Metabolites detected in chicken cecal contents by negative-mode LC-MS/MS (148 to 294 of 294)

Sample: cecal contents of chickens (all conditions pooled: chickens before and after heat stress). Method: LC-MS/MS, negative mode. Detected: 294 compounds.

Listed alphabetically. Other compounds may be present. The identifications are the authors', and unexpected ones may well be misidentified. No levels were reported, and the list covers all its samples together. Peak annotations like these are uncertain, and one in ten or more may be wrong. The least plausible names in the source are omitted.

GMP
Hippuric acid
His-Ala
His-Gln
His-Ile
Hydrocinnamic acid
Hydroxyphenyllactic acid
Hypotaurine
Ile-Ala
Ile-Asp
Ile-Phe
Ile-Thr
Ile-Tyr
Ile-Val
Imidazoleacetic acid
Indole-3-carboxylic acid
Indole-3-propionic acid
Inosine
Inositol 1-phosphate
Isobutyric acid
Isocitric acid
Isovalerylglycine
Ketoleucine
Kynurenic acid
Lactic acid
Lauric acid
Leu-Gln
Leu-Ile
Leu-Tyr
Leucine
LPC 17:0
LPC 18:0
LPC 18:2
LPE 16:0
LPE 16:1
LPE 18:0
LPE 18:1
LPE 18:2
LPE 20:4
LPI 16:0
LPI 18:0
Lys-Asp
Lys-Ser
Lys-Thr
Malic acid
Malonic acid
Maltose
Maltotriose
Mannitol
Mannose
Mannose 6-phosphate
meso-2,6-Diaminopimelic acid
Met-Gly
Met-Leu
Met-Pro
Met-Val
Methionine sulfoxide
Methylmalonic acid
Methylsuccinic acid
myo-Inositol
N-Acetylalanine
N-Acetylarginine
N-Acetylglucosamine 1-phosphate
N-Acetylglutamic acid
N-Acetylleucine
N-Acetylmannosamine
N-Acetylornithine
N-Acetylproline
N-Acetylthreonine
N-Acetylvaline
N6-Acetyllysine
N8-Acetylspermidine
Nicotinic acid
Orotic acid
p-Cresol
Pantothenic acid
Phe-Arg
Phe-Asp
Phe-His
Phe-Ile
Phenol
Phenylacetic acid
Phenylalanine
Phenyllactic acid
Phosphoethanolamine
Phosphoserine
Pimelic acid
Pro-Gly
Pro-His
Proline
Propionic acid
Protocatechuic acid
Pseudouridine
Pyridoxamine
Pyroglutamic acid
Pyruvic acid
Quinic acid
Raffinose
Rhamnose
Ribitol
S-Adenosylhomocysteine
Saccharopine
Sarcosine
Ser-Ala
Ser-Thr
Serine
Shikimic acid
Sorbitol
Stachyose
Stearic acid
Succinic acid
Taurine
Taurocholic acid
Thr-Pro
Thr-Trp
Thr-Val
Threonic acid
Threonine
Thymidine
Trehalose
Trp-Ala
Trp-Asn
Trp-Gln
Trp-Gly
Trp-Leu
Tryptamine
Tryptophan
Tyr-Ile
Tyr-Met
Tyr-Trp
Tyr-Val
Tyrosine
UMP
Uracil
Uridine
Val-Ala
Val-Asn
Val-Asp
Val-Gln
Val-Gly
Val-Lys
Val-Phe
Val-Ser
Val-Thr
Val-Val
Xanthine
Xanthosine